Dihydrobiopterin

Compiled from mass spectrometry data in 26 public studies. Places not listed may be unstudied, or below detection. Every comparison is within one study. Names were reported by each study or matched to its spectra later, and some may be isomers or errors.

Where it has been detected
• blood serum (Mus musculus)  7 studies
• urine (Homo sapiens)  5 studies
• liver (Mus musculus)  3 studies
• brain (Mus musculus)  2 studies
• whole body (Drosophila melanogaster)  1 study
• head (Drosophila melanogaster)  1 study
• HEK293 cells (Homo sapiens)  1 study
• patient-derived xenograft tumor (Homo sapiens with Mus musculus)  1 study
• MCF-7 cells (Homo sapiens)  1 study
• ISE6 cells (Ixodes scapularis)  1 study
• ISE6 cells (Ixodes scapularis with Anaplasma phagocytophilum)  1 study
• ISE6 cells (Ixodes scapularis with Borrelia burgdorferi)  1 study
• ISE6 cells (Ixodes scapularis with Rickettsia buchneri)  1 study
• feces (Mus musculus)  1 study
• lung (Mus musculus)  1 study
• blood plasma (Mus musculus)  1 study
• placenta (Mus musculus)  1 study
• fetal serum (Mus musculus)  1 study
• cultured cells (microbial community)  1 study

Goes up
• antibiotic treatment vs untreated, in feces of female C57BL/6J mice: quantified only in antibiotics (n=8)
• cigarette smoke vs filtered air, 3 months, in lung of female ApoE-/- mice: 3.9× (n=9)
• cigarette smoke vs filtered air, 6 months, in lung of female ApoE-/- mice: 4.4× (n=9)
• high sugar diet (7 days) vs control diet, both refed with glucose, in bodies (thorax and abdomen) of adult male Drosophila melanogaster (w1118CS): 1.8× (n=5)

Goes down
• smoking cessation after 3 months vs continued cigarette smoke, 6 months, in lung of female ApoE-/- mice: 3.4× (n=9)
• switch to CHTP 1.2 after 3 months vs continued cigarette smoke, 6 months, in lung of female ApoE-/- mice: 2.3× (n=9)
• refed with glucose (1 h) vs fasted, on control diet, in bodies (thorax and abdomen) of adult male Drosophila melanogaster (w1118CS): 1.5× (n=5)